== PE O-18:0_22:6 ==

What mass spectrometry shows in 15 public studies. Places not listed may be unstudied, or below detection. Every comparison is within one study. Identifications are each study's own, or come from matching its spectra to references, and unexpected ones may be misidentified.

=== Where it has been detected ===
* heart (Mus musculus) | 2 studies
* blood serum (Mus musculus) | 2 studies
* coelomic fluid (Azumapecten farreri) | 1 study
* blood plasma (Homo sapiens) | 1 study
* LIM1215 cells (Homo sapiens) | 1 study
* blood serum (Homo sapiens) | 1 study
* OVCAR-8 cells (Homo sapiens) | 1 study
* 786-O cells (Homo sapiens) | 1 study
* breast cancer cell lines (Homo sapiens) | 1 study
* gastrocnemius muscle (Mus musculus) | 1 study
* skin wound (Mus musculus) | 1 study
* skin (Mus musculus) | 1 study
* bone marrow-derived megakaryocytes (Mus musculus) | 1 study
* retina (Mus musculus) | 1 study

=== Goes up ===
* day 3 vs day 1 of megakaryocyte differentiation — megakaryocytes differentiated in culture with thrombopoietin from bone marrow cells of C57BL/6J mice — 1.9× (n=3)